## Metabolites detected in Pholiota adiposa mycelium grown on wheat straw or glucose

Pholiota adiposa is a wood-decaying mushroom, and this strain, isolated from a fruiting body on the Loess Plateau of northern China, breaks down lignocellulose. Its mycelium was grown for three days at 37 °C with either wheat straw or glucose as the carbon source. Metabolites were extracted with methanol, water and chloroform and analysed by reversed-phase liquid chromatography with positive-mode electrospray mass spectrometry. The names listed are those reported across both growth conditions together.

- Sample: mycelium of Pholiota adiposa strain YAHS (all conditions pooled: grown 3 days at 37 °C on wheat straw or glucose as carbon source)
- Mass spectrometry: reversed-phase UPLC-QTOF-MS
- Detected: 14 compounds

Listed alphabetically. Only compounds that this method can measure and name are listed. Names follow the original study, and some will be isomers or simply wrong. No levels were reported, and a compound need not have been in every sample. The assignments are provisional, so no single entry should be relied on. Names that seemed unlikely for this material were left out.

Betaine; Carnitine; Choline; Glycerophosphocholine; LPC 16:0; LPC 18:1; Methionine; Nicotinamide; Nicotinic acid; NMN; Phosphocholine; Proline; S-Adenosylmethionine; Uracil.

Several of the names belong to choline and phosphatidylcholine metabolism: choline, phosphocholine, glycerophosphocholine, betaine and two lysophosphatidylcholines. Methionine and S-adenosylmethionine link this group to methyl-group metabolism. Nicotinic acid, nicotinamide and NMN are precursors of NAD.